# Metabolites detected in negative ion mode in shoots of in vitro potato plantlets grown with and without cadmium

Stems and leaves of three-week-old potato plantlets (cultivar Atlantic) grown on half-strength MS medium were sampled before, and 7 and 21 days after, transfer to medium with or without 100 µM cadmium chloride. Extracts were profiled by widely targeted LC-MS/MS with multiple reaction monitoring against an in-house spectral library. This list gives the compounds identified in negative ion mode across all samples together.

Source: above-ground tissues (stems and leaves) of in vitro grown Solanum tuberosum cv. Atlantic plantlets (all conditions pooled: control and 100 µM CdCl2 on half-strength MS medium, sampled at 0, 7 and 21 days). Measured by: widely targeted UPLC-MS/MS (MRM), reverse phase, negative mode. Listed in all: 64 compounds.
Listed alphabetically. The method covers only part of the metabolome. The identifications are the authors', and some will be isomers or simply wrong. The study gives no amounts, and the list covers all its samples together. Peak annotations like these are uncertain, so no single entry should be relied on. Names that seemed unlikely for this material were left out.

• 1-Caffeoyl-beta-D-glucose (tentative)
• 1-O-Feruloyl-beta-D-glucose (tentative)
• 1-O-p-Coumaroyl-beta-D-glucose (tentative)
• 12,13-DiHOME
• 12-Hydroxyjasmonic acid glucoside
• 13-HODE (tentative)
• 2-Isopropylmalic acid
• 2-Oxoglutaric acid
• 3-O-p-Coumaroylquinic acid
• 4-Hydroxybenzoic acid
• 5-p-Coumaroylquinic acid
• 9,10,13-TriHOME
• 9-HODE (tentative)
• Abscisic acid
• ADP
• alpha-Linolenic acid
• alpha-Solanine
• Aspartic acid
• Azelaic acid
• Behenic acid
• Caffeic acid
• Chlorogenic acid (tentative)
• Cryptochlorogenic acid (tentative)
• Digalactosylglycerol
• FA 16:1 (tentative)
• FA 18:2
• Ferulic acid (tentative)
• FMN
• Fructose (tentative)
• Fructose 6-phosphate (tentative)
• Fumaric acid
• Galacturonic acid (tentative)
• gamma-Glu-Phe
• Glucose (tentative)
• Glucose 1-phosphate (tentative)
• Glutathione disulfide
• Glycerophosphoinositol
• Inositol
• Isocitric acid
• Isoquercitrin
• Kaempferol 3-O-rutinoside
• Lauric acid
• Malic acid
• Malonic acid
• MGMG 18:2
• N-Caffeoylputrescine
• Neochlorogenic acid (tentative)
• Palmitic acid
• Phaseic acid
• Phenylacetic acid
• Phenyllactic acid
• Phenylpyruvic acid
• Protocatechuic acid (tentative)
• Quinic acid
• Ribulose 5-phosphate
• Rutin (tentative)
• Salicylic acid 2-O-glucoside
• Stearic acid
• Tryptophan
• UDP-glucose
• UDP-xylose
• Vanillic acid
• Vomifoliol
• Xanthosine

The list includes many phenylpropanoids typical of Solanaceae, including chlorogenic acid and its isomers, hydroxycinnamoyl glucoses, rutin and kaempferol rutinoside, along with the steroidal glycoalkaloid alpha-solanine. Central carbon intermediates such as TCA cycle acids, hexose phosphates and UDP-sugars also appear, as do oxidized linoleic acid derivatives (HODEs, DiHOME, TriHOME), the hormone abscisic acid and the jasmonate 12-hydroxyjasmonic acid glucoside. Several names are tentative and were not confirmed with standards.